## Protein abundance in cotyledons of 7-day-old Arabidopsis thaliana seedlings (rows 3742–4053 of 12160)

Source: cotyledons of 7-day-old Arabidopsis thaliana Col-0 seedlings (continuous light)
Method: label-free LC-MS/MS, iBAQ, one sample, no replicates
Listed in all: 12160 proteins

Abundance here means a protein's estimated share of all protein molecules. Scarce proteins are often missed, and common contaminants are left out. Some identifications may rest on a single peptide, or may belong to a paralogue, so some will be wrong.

Cytochrome b561 and DOMON domain-containing protein At5g35735 (At5g35735): 16 ppm
Dolichyl-diphosphooligosaccharide--protein glycosyltransferase subunit STT3B (STT3B): 16 ppm
Sorting nexin 1 (SNX1): 16 ppm
3-oxoacyl-[acyl-carrier-protein] reductase (At5g10050): 16 ppm
Protein MULTIPLE CHLOROPLAST DIVISION SITE 1 (MCD1): 16 ppm
Hypersensitive-induced response protein 3 (HIR3): 16 ppm
AT3g25150/MJL12_9 (At3g25150): 16 ppm
At1g13730 (At1g13730): 16 ppm
Probable cysteine protease RD19C (RD19C): 16 ppm
Mediator of RNA polymerase II transcription subunit 4 (MED4): 16 ppm
TRM82: 16 ppm
Peroxisomal membrane protein 11C (PEX11C): 16 ppm
Iron-sulfur assembly protein IscA-like 1, mitochondrial (At2g16710): 16 ppm
Cellulose synthase A catalytic subunit 6 [UDP-forming] (CESA6): 15 ppm
Methyltransferase type 12 domain-containing protein (At3g05100): 15 ppm
1,4-dihydroxy-2-naphthoyl-CoA thioesterase 1 (DHNAT1): 15 ppm
PMP: 15 ppm
Microtubule-associated protein 70-1 (MAP70.1): 15 ppm
Uncharacterized protein At5g67290 (At5g67290): 15 ppm
Membrane protein of ER body 1 (MEB1): 15 ppm
Plant intracellular Ras-group-related LRR protein 4 (PIRL4): 15 ppm
tRNA (guanine-N(7)-)-methyltransferase (At5g24840): 15 ppm
Class V chitinase (ChiC): 15 ppm
Isopentenyl-diphosphate delta-isomerase (At5g55610): 15 ppm
YTH domain-containing protein ECT4 (ECT4): 15 ppm
Tropinone reductase homolog At2g29330 (TRI): 15 ppm
tRNase Z TRZ2, chloroplastic (TRZ2): 15 ppm
Calmodulin-like protein 12 (CML12): 15 ppm
La-related protein 6B (LARP6B): 15 ppm
(thale cress) hypothetical protein (At1g14710): 15 ppm
DNA-directed RNA polymerase II subunit 2 (NRPB2): 15 ppm
Ubiquitin-fold modifier-conjugating enzyme 1 (At1g27530): 15 ppm
Nuclear pore complex protein NUP93A (NUP93A): 15 ppm
Nudix hydrolase 7 (NUDT7): 15 ppm
2-dehydro-3-deoxyphosphooctonate aldolase 2 (KDSA2): 15 ppm
Protein NRT1/ PTR FAMILY 2.10 (NPF2.10): 15 ppm
UDP-N-acetylglucosamine diphosphorylase 1 (GLCNAC1PUT1): 15 ppm
Peptide N-acetyl-beta-D-glucosaminyl asparaginase amidase A N-terminal domain-containing protein (At3g14920): 15 ppm
AT1G64370: 15 ppm
ABC transporter B family member 19 (ABCB19): 15 ppm
AT4G30996: 15 ppm
Probable LRR receptor-like serine/threonine-protein kinase At4g36180 (At4g36180): 15 ppm
Protein RESISTANCE TO PHYTOPHTHORA 1, chloroplastic (RPH1): 15 ppm
GDSL esterase/lipase CPRD49 (CPRD49): 15 ppm
Pentatricopeptide repeat-containing protein At1g26460, mitochondrial (At1g26460): 15 ppm
DnaJ protein ERDJ2B (ERDJ2B): 15 ppm
COP9 signalosome complex subunit 1 (CSN1): 15 ppm
Beta-galactosidase 9 (BGAL9): 15 ppm
Elongation factor Ts, mitochondrial (EFTS): 15 ppm
Protein CROWDED NUCLEI 1 (CRWN1): 15 ppm
Uncharacterized protein At4g39820 (At4g39820): 15 ppm
Pentatricopeptide repeat-containing protein At3g04760, chloroplastic (At3g04760): 15 ppm
Protein FREE1 (FREE1): 15 ppm
AT3G50590: 15 ppm
GDSL esterase/lipase At3g05180 (At3g05180): 15 ppm
Exocyst complex component SEC6 (SEC6): 15 ppm
Cytochrome b-c1 complex subunit 6-1, mitochondrial (QCR6-1): 15 ppm
At4g29870 (At4g29870): 15 ppm
AIG2-like protein D (AIG2LD): 15 ppm
At4g24330 (At4g24330): 15 ppm
Haloacid dehalogenase-like hydrolase domain-containing protein Sgpp (SGPP): 15 ppm
Alpha/beta-Hydrolases superfamily protein (At5g11910): 15 ppm
DENN domain and WD repeat-containing protein SCD1 (SCD1): 15 ppm
ENHANCED DISEASE RESISTANCE protein (DUF1336) (At5g35180): 15 ppm
Nicotinate phosphoribosyltransferase 2 (NAPRT2): 15 ppm
Mitogen-activated protein kinase 8 (MPK8): 15 ppm
Outer envelope membrane protein 7 (OEP7): 15 ppm
Formin-like protein (DUF1421) (At4g28300): 15 ppm
Serine/arginine-rich SC35-like splicing factor SCL30 (SCL30): 15 ppm
Pyridine nucleotide-disulfide oxidoreductase domain-containing protein 2 (At5g49555): 15 ppm
Sodium-dependent phosphate transport protein 1, chloroplastic (ANTR1): 15 ppm
GTP-binding protein At2g22870 (EMB2001): 15 ppm
Protein WEAK CHLOROPLAST MOVEMENT UNDER BLUE LIGHT 1 (WEB1): 15 ppm
Myb-like protein X (At4g33740): 15 ppm
Geranylgeranyl transferase type-2 subunit alpha 1 (RGTA1): 15 ppm
Glucose-6-phosphate/phosphate translocator 1, chloroplastic (GPT1): 15 ppm
ER membrane protein complex subunit 6 (At5g49540): 15 ppm
Alpha/beta-Hydrolases superfamily protein (At3g47590): 15 ppm
Polyadenylate-binding protein-interacting protein 11 (CID11): 15 ppm
Trihelix transcription factor GT-2 (GT-2): 15 ppm
Cysteine/Histidine-rich C1 domain family protein (At3g27500): 15 ppm
Folate synthesis bifunctional protein, mitochondrial (MitHPPK/DHPS): 15 ppm
Peptide methionine sulfoxide reductase B6 (MSRB6): 15 ppm
Protein CONSERVED ONLY IN THE GREEN LINEAGE 160, chloroplastic (CGL160): 15 ppm
AT4G21445: 15 ppm
Ornithine aminotransferase, mitochondrial (DELTA-OAT): 15 ppm
Plasmodesmata-located protein 2 (PDLP2): 15 ppm
D-2-hydroxyglutarate dehydrogenase, mitochondrial (D2HGDH): 15 ppm
Tonoplast dicarboxylate transporter (TDT): 15 ppm
Threonylcarbamoyl-AMP synthase (At3g01920): 15 ppm
Uncharacterized protein At1g48110 (At1g48110): 15 ppm
GATA zinc finger protein (At3g52610): 15 ppm
Mitochondrial import receptor subunit TOM7-1 (TOM7-1): 15 ppm
Nudix hydrolase 2 (NUDT2): 15 ppm
1-acyl-sn-glycerol-3-phosphate acyltransferase 2 (LPAT2): 15 ppm
AT4g21110/F7J7_50 (At4g21110): 15 ppm
Protein S40-1 (S40-1): 15 ppm
Conserved oligomeric Golgi complex subunit 5 (COG5): 15 ppm
Ubiquitin carboxyl-terminal hydrolase 2 (UCH2): 15 ppm
RNA-binding (RRM/RBD/RNP motifs) family protein (At4g35785): 15 ppm
Multiprotein-bridging factor 1b (MBF1B): 15 ppm
E3 ubiquitin-protein ligase RNF170 (At1g22510): 15 ppm
Cytochrome P450 71B26 (CYP71B26): 15 ppm
Protein DETOXIFICATION 44, chloroplastic (DTX44): 15 ppm
V-type proton ATPase subunit a1 (VHA-a1): 15 ppm
Delta(3,5)-Delta(2,4)-dienoyl-CoA isomerase, peroxisomal (DCI1): 15 ppm
Autophagy-related protein 8a (ATG8A): 15 ppm
Auxin transport protein BIG (BIG): 15 ppm
ATEXO70D2: 15 ppm
Glucose-1-phosphate adenylyltransferase large subunit 2, chloroplastic (APL2): 15 ppm
HIPL2 protein (HIPL2): 15 ppm
Protein REDUCED CHLOROPLAST COVERAGE 3 (REC3): 15 ppm
Cysteine proteinase inhibitor 3 (CYS3): 15 ppm
NADH dehydrogenase [ubiquinone] 1 alpha subcomplex subunit 12 (At4g26965): 15 ppm
ERAD-associated E3 ubiquitin-protein ligase component HRD3A (HRD3A): 15 ppm
Tyrosine--tRNA ligase 1, cytoplasmic (At2g33840): 15 ppm
LS1-like protein (At3g51660): 15 ppm
Sucrase-like protein (At4g26620): 15 ppm
AT4G02120: 15 ppm
AT5G46020: 15 ppm
Lectin-like protein (LLP): 15 ppm
NADH dehydrogenase [ubiquinone] 1 beta subcomplex subunit 7 (At2g02050): 15 ppm
Citrate synthase 3, peroxisomal (CSY3): 15 ppm
Uncharacterized protein At1g03900 (At1g03900): 15 ppm
Xanthoxin dehydrogenase (ABA2): 15 ppm
COP9 signalosome complex subunit 8 (CSN8): 15 ppm
Trafficking protein particle complex subunit 2 (At1g80500): 15 ppm
Histidine-containing phosphotransfer protein 2 (AHP2): 14 ppm
S-adenosyl-L-methionine-dependent methyltransferases superfamily protein (At3g60910): 14 ppm
Polygalacturonase inhibitor 2 (PGIP2): 14 ppm
Serine carboxypeptidase-like 51 (SCPL51): 14 ppm
OVARIAN TUMOR DOMAIN-containing deubiquitinating enzyme 1 (OTU1): 14 ppm
Uncharacterized protein At1g02080 (At1g02080): 14 ppm
(thale cress) hypothetical protein (At5g62280): 14 ppm
Phytochrome-associated serine/threonine-protein phosphatase 1 (FYPP1): 14 ppm
Peptidyl-prolyl cis-trans isomerase FKBP65 (FKBP65): 14 ppm
Golgin candidate 6 (GC6): 14 ppm
Sulfiredoxin, chloroplastic/mitochondrial (SRX): 14 ppm
Probable gamma-glutamyl hydrolase 3 (GGH3): 14 ppm
Lysophospholipid acyltransferase 1 (LPCAT1): 14 ppm
Uncharacterized protein (At5g44660): 14 ppm
AIG2-like protein C (AIG2LC): 14 ppm
Novel plant SNARE 13 (NPSN13): 14 ppm
Histone-lysine N-methyltransferase ATXR2 (ATXR2): 14 ppm
Uncharacterized protein (At4g33120): 14 ppm
Cysteine proteinase inhibitor 5 (CYS5): 14 ppm
CYP94D2: 14 ppm
Ankyrin repeat domain-containing protein EMB506, chloroplastic (EMB506): 14 ppm
AGL26 (At5g26880): 14 ppm
UDP-glucose:glycoprotein glucosyltransferase (UGGT): 14 ppm
Uncharacterized protein AT4g11790 (At4g11790): 14 ppm
Probable calcium-binding protein CML14 (CML14): 14 ppm
UDP-glycosyltransferase 92A1 (UGT92A1): 14 ppm
ABC transporter G family member 7 (ABCG7): 14 ppm
Alpha,alpha-trehalose-phosphate synthase [UDP-forming] 5 (TPS5): 14 ppm
DEAD-box ATP-dependent RNA helicase 7 (RH7): 14 ppm
Uncharacterized protein (At1g14210): 14 ppm
Large ribosomal subunit protein uL24y (RPL26B): 14 ppm
UDP-glycosyltransferase 72E1 (UGT72E1): 14 ppm
Fasciclin-like arabinogalactan protein 15 (FLA15): 14 ppm
Thylakoid membrane protein TERC, chloroplastic (TERC): 14 ppm
Inter-alpha-trypsin inhibitor heavy chain-like protein (At1g19110): 14 ppm
Ribonucleoside-diphosphate reductase small chain A (RNR2A): 14 ppm
Deaminated glutathione amidase, chloroplastic/cytosolic (NLP2): 14 ppm
Probable ethanolamine kinase (EMB1187): 14 ppm
Transducin family protein (At4g03020): 14 ppm
H/ACA ribonucleoprotein complex subunit 2-like protein (At5g08180): 14 ppm
small monomeric GTPase (At3g62560): 14 ppm
Serine/threonine-protein kinase BSK2 (BSK2): 14 ppm
(thale cress) hypothetical protein (At1g09150): 14 ppm
Ribosome production factor 2 homolog (At3g23620): 14 ppm
Coatomer subunit beta'-3 (At3g15980): 14 ppm
DEAD-box ATP-dependent RNA helicase 47, mitochondrial (RH47): 14 ppm
TPR1: 14 ppm
Protein phosphatase 2C and cyclic nucleotide-binding/kinase domain-containing protein (At2g20050/At2g20040): 14 ppm
Serine acetyltransferase 5 (SAT5): 14 ppm
Nicotinamide adenine dinucleotide transporter 2, mitochondrial (NDT2): 14 ppm
Zinc finger CCCH domain-containing protein 36 (At3g12130): 14 ppm
THO complex subunit 4D (ALY4): 14 ppm
Probable receptor-like protein kinase At2g21480 (At2g21480): 14 ppm
Thioredoxin-like protein CITRX, chloroplastic (CITRX): 14 ppm
Beta-glucosidase 40 (BGLU40): 14 ppm
Nucleolar histone methyltransferase-related protein (At2g40020): 14 ppm
PPPDE domain-containing protein (At4g25680): 14 ppm
Probable methyltransferase PMT9 (At5g14430): 14 ppm
Homeobox protein knotted-1-like 4 (KNAT4): 14 ppm
EF-hand domain-containing protein (At2g35800): 14 ppm
Disease resistance protein, putative (At1g72910): 14 ppm
Heparanase-like protein 1 (At5g07830): 14 ppm
3-phosphoinositide-dependent protein kinase 1 (PDPK1): 14 ppm
Protein EXORDIUM-like 2 (EXL2): 14 ppm
Expressed protein (At2g26340): 14 ppm
AT4G10360 protein (At4g10360): 14 ppm
AT5G57960: 14 ppm
Thioredoxin-like fold domain-containing protein (At1g76020): 14 ppm
ATP-sulfurylase 3, chloroplastic (APS3): 14 ppm
Leucine-rich repeat (LRR) family protein (At3g19320): 14 ppm
Protein trichome birefringence-like 31 (TBL31): 14 ppm
AT5G42000: 14 ppm
Vacuolar protein sorting-associated protein 53 A (VPS53): 14 ppm
Srp40 C-terminal domain-containing protein (At5g57120): 14 ppm
TOG domain-containing protein (At5g14790): 14 ppm
Alkaline/neutral invertase CINV1 (CINV1): 14 ppm
Vacuolar cation/proton exchanger 1 (CAX1): 14 ppm
Eukaryotic translation initiation factor 3 subunit C (At3g22860): 14 ppm
Plant cysteine oxidase 3 (PCO3): 14 ppm
Phosphopantothenate--cysteine ligase 1 (PPCS1): 14 ppm
Uncharacterized protein At1g15410 (At1g15410): 14 ppm
YCF36, putative (DUF1230) (At5g11840): 14 ppm
IAA-amino acid hydrolase ILR1-like 1 (ILL1): 14 ppm
At4g33625 (At4g33625): 14 ppm
Adrenodoxin-like protein 2, mitochondrial (MFDX2): 14 ppm
Ras-related protein RABE1a (RABE1A): 14 ppm
Guanine nucleotide-binding protein-like NSN1 (NSN1): 14 ppm
NAD(P)-binding Rossmann-fold superfamily protein (At4g00560): 14 ppm
Glycerol-3-phosphate dehydrogenase [NAD(+)] 2, chloroplastic (GLY1): 14 ppm
Thiamine pyrophosphokinase 1 (TPK1): 14 ppm
Probable inactive receptor kinase At1g27190 (At1g27190): 14 ppm
Heterogeneous nuclear ribonucleoprotein Q (LIF2): 14 ppm
MAPK kinase substrate protein At1g80180 (At1g80180): 14 ppm
Protein CHLORORESPIRATORY REDUCTION 7, chloroplastic (CRR7): 14 ppm
AP-2 complex subunit sigma (AP17): 14 ppm
Cyclin-dependent kinase F-1 (CDKF-1): 14 ppm
Pseudouridine-5'-phosphate glycosidase (PUMY): 14 ppm
Heparanase-like protein 3 (At5g34940): 14 ppm
AT5G11480: 14 ppm
Ras-related protein RABD1 (RABD1): 14 ppm
Ras-related protein RABE1d (RABE1D): 14 ppm
Actin-11 (ACT11): 14 ppm
Putative cadmium/zinc-transporting ATPase HMA4 (HMA4): 14 ppm
(thale cress) hypothetical protein (At3g13845): 14 ppm
(thale cress) hypothetical protein (At3g07790): 14 ppm
Uncharacterized protein At2g32170 (At2g32170): 14 ppm
Proline transporter 2 (PROT2): 14 ppm
Acyl carrier protein 1, chloroplastic (ACP1): 14 ppm
tRNA/rRNA methyltransferase SpoU type domain-containing protein (At4g15520): 14 ppm
EH domain-containing protein 1 (EHD1): 14 ppm
Metalloenzyme domain-containing protein (At3g30841): 14 ppm
Probable protein phosphatase 2C 9 (At1g22280): 14 ppm
AT3G04890 protein (At3g04890): 14 ppm
(thale cress) hypothetical protein (At1g18660): 14 ppm
Mitochondrial substrate carrier family protein (At5g15640): 14 ppm
Protein KINASE OF THE OUTER CHLOROPLAST MEMBRANE 1 (KOC1): 14 ppm
Germin-like protein subfamily 2 member 4 (GLP10): 14 ppm
AT1G07750 protein (At1g07750): 14 ppm
YlmG homolog protein 1-1, chloroplastic (YLMG1-1): 14 ppm
UPF0426 protein At1g28150, chloroplastic (At1g28150): 14 ppm
Microtubule-associated protein RP/EB family member 1A (EB1A): 13 ppm
Membrane protein of ER body-like protein (MEBL): 13 ppm
Protein TRACHEARY ELEMENT DIFFERENTIATION-RELATED 6 (TED6): 13 ppm
DNA ligase 1 (LIG1): 13 ppm
Carbohydrate-binding-like fold (At5g01260): 13 ppm
Glucan endo-1,3-beta-glucosidase 7 (At4g34480): 13 ppm
CCT motif family protein (At1g63820): 13 ppm
Riboflavin biosynthesis protein PYRR, chloroplastic (PYRR): 13 ppm
Probable cysteine protease RDL2 (RDL2): 13 ppm
ABC transporter I family member 20 (ABCI20): 13 ppm
Transketolase-2, chloroplastic (TKL-2): 13 ppm
U-box domain-containing protein 25 (PUB25): 13 ppm
PDE318: 13 ppm
(thale cress) hypothetical protein (At3g09210): 13 ppm
Protein S-acyltransferase 24 (PAT24): 13 ppm
Protein CROWDED NUCLEI 4 (CRWN4): 13 ppm
Oxidoreductase family protein (At4g17370): 13 ppm
Cytochrome P450 86A8 (CYP86A8): 13 ppm
Chromatin remodeling protein SHL (SHL): 13 ppm
Arabinosyltransferase RRA3 (RRA3): 13 ppm
Histone H1.1 (At1g06760): 13 ppm
Protein STRICTOSIDINE SYNTHASE-LIKE 3 (SSL3): 13 ppm
ALBINO3-like protein 1, chloroplastic (ALB4): 13 ppm
Tubulin-folding cofactor A (TFCA): 13 ppm
Uncharacterized protein (At5g19050): 13 ppm
GPI-anchored protein LLG1 (LLG1): 13 ppm
Polyadenylate-binding protein RBP47B (RBP47B): 13 ppm
DAR GTPase 3, chloroplastic (DGP3): 13 ppm
Serine/threonine-protein kinase BSK5 (BSK5): 13 ppm
Pantoate--beta-alanine ligase (At5g48840): 13 ppm
Uncharacterized protein (At4g34950): 13 ppm
Phosphatidate cytidylyltransferase 5, chloroplastic (CDS5): 13 ppm
Transcription elongation factor SPT6 homolog (SPT6): 13 ppm
Eukaryotic translation initiation factor NCBP (NCBP): 13 ppm
Nucleobase-ascorbate transporter 6 (NAT6): 13 ppm
Pentatricopeptide repeat-containing protein At5g21222 (ATC401): 13 ppm
Dual specificity protein phosphatase 1B (DSPTP1B): 13 ppm
Replication protein A 32 kDa subunit A (RPA2A): 13 ppm
Sorting nexin 2A (SNX2A): 13 ppm
Calcium-binding EF hand family protein (At1g21630): 13 ppm
Serine/threonine-protein phosphatase PP2A-5 catalytic subunit (PP2A5): 13 ppm
At1g64330 (At1g64330): 13 ppm
SKP1-like protein 1A (SKP1A): 13 ppm
Diacylglycerol O-acyltransferase 2 (DGAT2): 13 ppm
NADH dehydrogenase [ubiquinone] 1 alpha subcomplex assembly factor 3 (At2g44525): 13 ppm
AT4G38040 protein (At4g38040): 13 ppm
AT5G63040: 13 ppm
Calcium-dependent protein kinase 21 (CPK21): 13 ppm
1-aminocyclopropane-1-carboxylate oxidase homolog 4 (At1g03400): 13 ppm
Uncharacterized protein At4g28025 (At4g28025): 13 ppm
Mediator of RNA polymerase II transcription subunit 10a (MED10A): 13 ppm
Serine/threonine-protein phosphatase PP1 isozyme 8 (TOPP8): 13 ppm
AT4G32605 protein (At4g32605): 13 ppm
Pentatricopeptide repeat-containing protein At4g35850, mitochondrial (At4g35850): 13 ppm
Kinesin-like protein KIN-13B (KIN13B): 13 ppm
AT2G40316: 13 ppm
Acetyl-CoA acetyltransferase 1 (ACCT1): 13 ppm
Sulfite exporter TauE/SafE family protein 2 (At1g61740): 13 ppm
Phytochromobilin:ferredoxin oxidoreductase, chloroplastic (HY2): 13 ppm
Adenylyl-sulfate kinase 2, chloroplastic (APK2): 13 ppm
RAN GTPase-activating protein 2 (RANGAP2): 13 ppm
(thale cress) hypothetical protein (At5g04600): 13 ppm
Uncharacterized protein At5g02740 (At5g02740): 13 ppm
Mitochondrial import receptor subunit TOM20-4 (TOM20-4): 13 ppm
Imidazoleglycerol-phosphate dehydratase 1, chloroplastic (HISN5A): 13 ppm